GC-MS metabolites in Thalassiosira pseudonana cells at normal seawater salinity

Cells of the centric diatom Thalassiosira pseudonana were grown in artificial seawater at 35 PSU and harvested 24 h after a volume of unmodified medium was added, serving as the control for a hypersalinity experiment. Cells were collected on filters, extracted with cold methanol, ethanol and chloroform, and the extracts were silylated and analysed by gas chromatography-mass spectrometry. Extract volumes were adjusted to cell numbers.

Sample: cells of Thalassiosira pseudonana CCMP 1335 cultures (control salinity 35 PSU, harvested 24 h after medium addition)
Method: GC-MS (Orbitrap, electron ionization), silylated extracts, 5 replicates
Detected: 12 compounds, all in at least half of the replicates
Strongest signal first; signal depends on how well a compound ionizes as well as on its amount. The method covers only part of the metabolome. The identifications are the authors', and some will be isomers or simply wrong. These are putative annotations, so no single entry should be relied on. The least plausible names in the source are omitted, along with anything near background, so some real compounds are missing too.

| rank | molecule |
| --- | --- |
| 1 | Threonic acid |
| 2 | Proline |
| 3 | myo-Inositol |
| 4 | Threonine |
| 5 | Glucose |
| 6 | Pipecolic acid |
| 7 | 4-Hydroxyproline |
| 8 | Lysine |
| 9 | Isoleucine |
| 10 | Phenylalanine |
| 11 | Tyrosine |
| 12 | Methionine |

Threonic acid and proline lead the list, followed by myo-inositol, threonine and glucose. The cyclic imino acids pipecolic acid and 4-hydroxyproline are also detected, while aromatic amino acids and methionine sit near the bottom.